# Serum metabolites in chronic kidney disease versus healthy adults (negative-ion LC-MS)

Fasting serum from patients with chronic kidney disease was compared with serum from healthy volunteers. Samples were profiled by untargeted reversed-phase LC-MS in negative ion mode. As kidney function declines, compounds normally cleared in urine build up in the blood. Many of these come from gut bacteria and are conjugated in the liver.

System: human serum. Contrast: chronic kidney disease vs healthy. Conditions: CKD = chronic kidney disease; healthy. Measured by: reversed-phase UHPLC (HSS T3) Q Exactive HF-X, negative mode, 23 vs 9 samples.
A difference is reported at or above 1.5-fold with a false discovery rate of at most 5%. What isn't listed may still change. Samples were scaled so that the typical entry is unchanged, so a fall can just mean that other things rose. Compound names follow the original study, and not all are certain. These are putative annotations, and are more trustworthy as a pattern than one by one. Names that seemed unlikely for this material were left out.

Of 60 compounds compared, 16 were higher and 5 lower in “CKD” than in “healthy”.

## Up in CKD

| metabolite | fold | same direction in |
| --- | --- | --- |
| p-Cresol glucuronide | 80-fold | 22/23 |
| 4-Acetamidobutanoic acid | 16-fold | 22/23 |
| Acetaminophen | 12-fold | 18/23 |
| Aspartic acid | 6-fold | 23/23 |
| Androsterone glucuronide | 5.1-fold | 20/23 |
| PE 36:4 | 4.8-fold | 23/23 |
| Phenol sulfate | 4.4-fold | 22/23 |
| Indoxyl sulfate | 3.8-fold | 21/23 |
| N-Acetylornithine | 3.7-fold | 21/23 |
| PE 16:0_22:6 | 3.1-fold | 23/23 |
| Pseudouridine | 3-fold | 22/23 |
| N-Acetylalanine | 2.7-fold | 21/23 |
| N-Acetylmethionine | 2.6-fold | 21/23 |
| Citrulline | 2.1-fold | 22/23 |
| p-Cresol sulfate | 2.1-fold | 22/23 |
| Indolelactic acid | 1.9-fold | 19/23 |

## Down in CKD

| name | fold | same direction in |
| --- | --- | --- |
| Deoxycholic acid | 2.5-fold | 18/23 |
| Arachidonic acid | 2.3-fold | 23/23 |
| Docosahexaenoic acid | 2-fold | 23/23 |
| 3-Methyl-2-oxovaleric acid | 1.9-fold | 22/23 |
| 9-HODE | 1.8-fold | 21/23 |

Several microbial phenol and indole conjugates are higher in patients, as expected when renal clearance is reduced: p-cresol glucuronide, p-cresol sulfate, phenol sulfate and indoxyl sulfate. Pseudouridine and citrulline are also higher. Acetaminophen is much higher in patients, which most likely reflects medication use. Free arachidonic and docosahexaenoic acids are lower.